== Lipids of epicardial fat from wild-type Wuzhishan pigs (positive-ion mode) ==

Epicardial adipose tissue, the fat lying directly on the heart muscle beneath the visceral pericardium, was collected from adult female Wuzhishan miniature pigs after a 24-hour fast. Lipids were extracted with methyl tert-butyl ether and analysed by C30 reversed-phase LC-MS in positive-ion mode. These animals served as wild-type controls in a study of pigs lacking apolipoprotein E and the LDL receptor.

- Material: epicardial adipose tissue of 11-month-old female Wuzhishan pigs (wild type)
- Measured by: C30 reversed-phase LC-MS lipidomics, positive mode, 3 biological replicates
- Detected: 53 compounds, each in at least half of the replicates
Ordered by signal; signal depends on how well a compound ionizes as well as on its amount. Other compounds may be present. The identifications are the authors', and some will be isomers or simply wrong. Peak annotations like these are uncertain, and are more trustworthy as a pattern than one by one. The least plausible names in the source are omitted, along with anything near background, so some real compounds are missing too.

molecule	detected_in
TG 18:2_18:2_18:2	3/3
TG 16:1_18:1_18:1	3/3
TG 16:0_18:1_18:1	3/3
TG 18:1_18:2_18:2	3/3
TG 18:0_18:2_18:2	3/3
TG 16:1_16:1_18:1	3/3
TG 18:2_18:2_18:3	3/3
TG 16:1_16:1_18:0	3/3
PC 18:0_18:2	3/3
TG 18:2_18:2_20:1	3/3
TG 16:0_16:1_16:1	3/3
TG 17:1_18:1_18:1	3/3
TG 17:0_18:1_18:1	3/3
TG 16:0_16:0_18:1	3/3
TG 17:1_18:1_18:2	3/3
DG 18:1_18:2	3/3
DG 16:0_18:0	3/3
DG 18:2_18:2	3/3
SM 18:1;O2/16:0	3/3
PE P-18:0_20:4	3/3
DG 16:0_16:0	3/3
SM 18:1;O2/18:0	3/3
SM 18:1;O2/20:0	3/3
DG 18:0_18:0	3/3
PI 18:0_20:4	3/3
GlcCer 18:1;O2/22:0	3/3
Cer 18:1;O2/16:0	3/3
PE P-18:0/22:4	3/3
Sphinganine	3/3
PS 18:0_20:4	3/3
Cer 18:1;O2/22:0	3/3
Cer 18:1;O2/18:0	3/3
TG 16:0_16:0_17:0	3/3
PC 14:0_18:2	3/3
LPG 16:0	3/3
Cer 18:1;O2/23:0	3/3
LPC 18:1	3/3
LPE 20:4	3/3
LPC 20:4	3/3
Palmitoylethanolamide	3/3
CAR 14:0	3/3
CE 18:1	2/3
CAR 2:0	3/3
LPE 22:4	3/3
CAR 16:1	3/3
LPC 18:3	3/3
LPC 16:1	3/3
LPG 18:0	3/3
CAR 14:1	3/3
LPC P-18:1	3/3
LPC 20:5	3/3
LPS 18:1	2/3
2-Methylbutyrylcarnitine	3/3

Triacylglycerols rich in linoleic, oleic and palmitoleic acids lead the list, typical of adipocyte storage lipid. Phosphatidylcholine, diacylglycerols, plasmalogen phosphatidylethanolamine and sphingomyelins make up most of the non-triacylglycerol signal. Intensity depends on ionization as well as amount, so comparisons across lipid classes are approximate.